PC O-16:0p_22:6

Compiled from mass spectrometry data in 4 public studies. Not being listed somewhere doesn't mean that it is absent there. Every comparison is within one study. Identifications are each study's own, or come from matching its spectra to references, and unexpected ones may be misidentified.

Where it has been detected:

blood plasma (Homo sapiens) — 2 studies
liver (Mus musculus) — 1 study
blood serum (Rattus norvegicus) — 1 study